== Metabolites of Manchurian walnut fruit exocarp at 90 versus 30 days after pollination ==

The green husk (exocarp) of Manchurian walnut (Juglans mandshurica) fruit was sampled at 30 and 90 days after pollination, spanning early to late fruit development. The exocarp is particularly rich in juglone, a toxic naphthoquinone built from chorismate via intermediates shared with phylloquinone synthesis. Extracts were profiled with a widely targeted LC-MS/MS panel using multiple reaction monitoring.

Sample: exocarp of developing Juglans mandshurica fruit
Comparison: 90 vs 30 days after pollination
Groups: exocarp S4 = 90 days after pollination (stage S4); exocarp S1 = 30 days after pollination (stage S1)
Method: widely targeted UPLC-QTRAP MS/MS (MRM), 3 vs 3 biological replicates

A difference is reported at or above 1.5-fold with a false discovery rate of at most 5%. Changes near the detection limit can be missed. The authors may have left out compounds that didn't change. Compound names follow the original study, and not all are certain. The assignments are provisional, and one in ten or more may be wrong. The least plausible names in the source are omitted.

Of 56 compounds compared, 23 were higher and 4 lower in “exocarp S4” than in “exocarp S1”.

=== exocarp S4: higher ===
Procyanidin B1: 47×, q=0.0008; Procyanidin B2: 24×, q=0.0003; 4,5,8-Trihydroxy-alpha-tetralone 5-O-[6'-O-(4''-acetoxybenzoyl)]glucoside: 21×, q=9e-05; 1,4,8-Trihydroxynaphthalene 1-O-[6'-O-(4''-propionyloxybenzoyl)]glucoside: 15×, q=0.0002; Digalloylglucose: 14×, q=9e-05; 3,4-Dihydroxybenzaldehyde: 12×, q=9e-05; Juglanoside J: 9.5×, q=9e-05; Ellagic acid: 8.5×, q=0.01; Salicylic acid: 6×, q=0.0008; 4-Hydroxybenzoic acid glucoside: 5.3×, q=0.0008; Trigonelline: 4.7×, q=0.0004; 4-Hydroxybenzoic acid: 4.4×, q=0.0005; 4,6-HHDP-glucose: 4.1×, q=0.01; 4-Hydroxybenzaldehyde: 3.4×, q=0.0008; 1-O-Galloylglucose: 2.7×, q=0.01; 4-Hydroxycinnamic acid: 2.7×, q=0.01; Phosphoethanolamine: 2.4×, q=0.002; 4,5-Dihydroxy-1-tetralone: 2.1×, q=0.05; 4,5,8-Trihydroxy-alpha-tetralone 4-O-glucoside: 1.8×, q=0.02; Vanillic acid: 1.8×, q=0.01; 3-Galloylshikimic acid: 1.7×, q=0.04; 5-Hydroxy-2,3-dihydronaphthalene-1,4-dione: 1.7×, q=0.04; 4,5-Dihydroxy-alpha-tetralone 4-O-glucoside: 1.6×, q=0.04.

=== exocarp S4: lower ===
Casuarictin: 4.5×, q=0.01; Gallic acid: 3×, q=0.0008; Myricetin: 2.8×, q=0.03; Brevifolincarboxylic acid: 2.5×, q=0.02.

Procyanidins B1 and B2 and naphthalenoid glycosides are strongly higher at 90 days, including a trihydroxy-alpha-tetralone glucoside ester, a trihydroxynaphthalene glucoside and juglanoside J. The dihydro form of juglone (5-hydroxy-2,3-dihydronaphthalene-1,4-dione) is modestly higher. Casuarictin, gallic acid and myricetin are lower.